Metabolites of porcine IPEC-J2 cells sequentially infected with rotavirus A G9P[23] and porcine epidemic diarrhea virus (negative-mode LC-MS)

IPEC-J2 jejunal epithelial cells were first infected with porcine rotavirus A strain RVA-HNNY (genotype G9P[23]) for 12 hours and then with porcine epidemic diarrhea virus, a coronavirus, for another 12 hours. Both at a multiplicity of infection of 1. This sequence mimics the rotavirus and PEDV coinfections that are common in piglets. Whole-cell extracts were profiled by untargeted reverse-phase LC-MS in negative ion mode.

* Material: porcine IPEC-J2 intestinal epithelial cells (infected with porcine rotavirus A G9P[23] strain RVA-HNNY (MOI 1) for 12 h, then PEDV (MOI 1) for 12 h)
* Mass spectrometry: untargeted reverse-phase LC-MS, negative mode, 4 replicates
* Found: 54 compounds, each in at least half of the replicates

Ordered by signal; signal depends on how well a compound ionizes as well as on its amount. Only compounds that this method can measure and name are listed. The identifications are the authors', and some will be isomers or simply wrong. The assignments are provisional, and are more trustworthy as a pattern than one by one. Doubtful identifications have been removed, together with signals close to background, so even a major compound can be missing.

* Uridine
* Sedoheptulose 7-phosphate
* Glutamic acid
* Guanine
* Myristic acid
* UDP-N-acetylglucosamine
* Pyrophosphate
* Isoleucine
* UMP
* Linoleic acid
* Histidine
* Fructose 1,6-bisphosphate
* Tyrosine
* Inosine
* N-Acetylneuraminic acid
* Deoxyguanosine
* Tryptophan
* Ornithine
* Malic acid
* Serine
* Arachidonic acid
* Citric acid
* Glucosamine 6-phosphate
* CMP
* Cytidine
* Pseudouridine
* dTMP
* Glycerol 1-phosphate
* Cholesterol sulfate
* PA 16:0_16:0
* FAD
* UDP
* 3-Hydroxybutyric acid
* Xanthine
* Dihydroxyacetone phosphate
* Adenosine
* NAD+
* CAR 4:0
* ADP
* Asp-Phe
* S-Adenosylhomocysteine
* Deoxycytidine
* CDP
* N-Acetylaspartic acid
* Asp-Glu
* Riboflavin
* UDP-glucuronic acid
* Ala-Leu
* dAMP
* dGMP
* Ala-Tyr
* cAMP
* dUMP
* IMP

Uridine ranks first, followed by sedoheptulose 7-phosphate and glutamate, with guanine and myristic acid next. Ranks reflect ion signal and depend on ionization efficiency.